**Isopentenyladenosine**

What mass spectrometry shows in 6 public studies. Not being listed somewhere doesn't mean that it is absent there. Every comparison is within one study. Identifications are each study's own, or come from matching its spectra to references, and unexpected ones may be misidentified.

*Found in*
whole plant (Arabidopsis thaliana) | 1 study
root (Cucurbita pepo) | 1 study
HEK293 cells (Homo sapiens) | 1 study
leaf (Polygonatum kingianum) | 1 study

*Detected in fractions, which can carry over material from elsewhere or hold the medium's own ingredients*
cell suspension culture, soluble fraction (Arabidopsis thaliana) | 1 study
cultured cells, culture medium (Streptomyces sp. HU2014) | 1 study

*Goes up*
freezing at -6 °C for 3 h vs not frozen, without acclimation, in leaves of one-year-old Polygonatum kingianum seedlings: 26x (n=3)

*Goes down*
cold-acclimated vs non-acclimated, both frozen at -6 °C for 3 h, in leaves of one-year-old Polygonatum kingianum seedlings: 45x (n=3)
200 mM NaCl vs water (1 day), in roots of Cucurbita pepo cv. Xinhu 105 seedlings: 3.1x (n=3)